Lumichrome

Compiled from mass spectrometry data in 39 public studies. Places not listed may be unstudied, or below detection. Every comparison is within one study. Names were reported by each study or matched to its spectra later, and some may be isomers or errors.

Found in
- feces (Mus musculus); 7 studies
- rumen fluid (Bos taurus); 4 studies
- feces (Homo sapiens); 3 studies
- cecal contents (Mus musculus); 3 studies
- rumen fluid (Ovis aries); 2 studies
- aerial parts (Arabidopsis thaliana); 1 study
- rectal contents (Bos taurus); 1 study
- milk (Bos taurus); 1 study
- feces (Bos taurus); 1 study
- jejunal contents (Gallus gallus); 1 study
- cerebrospinal fluid (Homo sapiens); 1 study
- colon (Macaca fascicularis); 1 study
- intestinal contents (Mus musculus); 1 study
- blood serum (Mus musculus); 1 study
- colonic contents (Ovis aries); 1 study
- cultured cells (Staphylococcus aureus); 1 study
- cultured cells (Streptomyces virginiae); 1 study
- grain (Triticum aestivum); 1 study
- rhizosphere soil (microbial community with Nicotiana tabacum with Glycine max); 1 study
- rhizosphere soil (microbial community with Arachis hypogaea); 1 study
- cecal microbiota culture (microbial community with Mus musculus); 1 study

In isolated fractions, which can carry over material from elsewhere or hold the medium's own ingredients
- cell suspension culture, soluble fraction (Arabidopsis thaliana); 1 study
- root, root exudates (Glycine max); 1 study
- cultured cells, culture medium (microbial community); 1 study
- synthetic bacterial community culture, culture medium (microbial community); 1 study

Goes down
- azithromycin exposure vs no antibiotic, in feces of male C57BL/6J mice: 2.8× (n=10)
- early supplementary milk replacer vs sow's milk only, in jejunal contents of 21-day-old Bamei suckling piglets: 1.6× (n=17)
- procera mutant vs wild type, at anthesis, in ovaries of Solanum lycopersicum cv. Micro-Tom plants: 1.7× (n=6)